Metabolites in Geranium pratense leaves from a grassland biodiversity experiment

Leaves of meadow crane's-bill (Geranium pratense) were harvested at peak biomass from plots of a long-running grassland biodiversity experiment in which communities range from one to sixty sown species. Methanol extracts were analysed by reversed-phase liquid chromatography–mass spectrometry in positive mode. Compounds were annotated by software from their fragmentation spectra, so names are putative.

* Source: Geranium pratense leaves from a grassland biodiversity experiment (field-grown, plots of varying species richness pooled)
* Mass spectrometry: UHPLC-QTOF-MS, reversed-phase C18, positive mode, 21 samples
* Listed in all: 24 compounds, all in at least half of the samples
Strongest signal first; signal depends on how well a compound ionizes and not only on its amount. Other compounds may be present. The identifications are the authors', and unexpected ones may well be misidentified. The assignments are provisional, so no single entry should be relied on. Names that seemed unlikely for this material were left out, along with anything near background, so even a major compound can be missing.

| rank | name |
| --- | --- |
| 1 | Quinic acid |
| 2 | Gallic acid |
| 3 | Glutamic acid |
| 4 | LPE 18:2 |
| 5 | LPE 16:0 |
| 6 | LPC 18:3 |
| 7 | LPE 18:3 |
| 8 | LPC 16:0 |
| 9 | Aspartic acid |
| 10 | Coumaric acid |
| 11 | Luteolin 7-glucoside |
| 12 | Tyrosine |
| 13 | Glutamine |
| 14 | Adenine |
| 15 | Pantothenic acid |
| 16 | 13-HOTrE |
| 17 | Roseoside |
| 18 | LPE 18:1 |
| 19 | Arginine |
| 20 | LPE 18:0 |
| 21 | Pyridoxine |
| 22 | MGMG 18:2 |
| 23 | gamma-Glu-Val |
| 24 | Ile-Pro |

Quinic acid and gallic acid lead the list; gallic acid is the building block of the hydrolysable tannins for which Geranium species are known. Coumaric acid and luteolin 7-glucoside represent the phenylpropanoid and flavonoid pathways, and lysophospholipids from membranes make up much of the rest.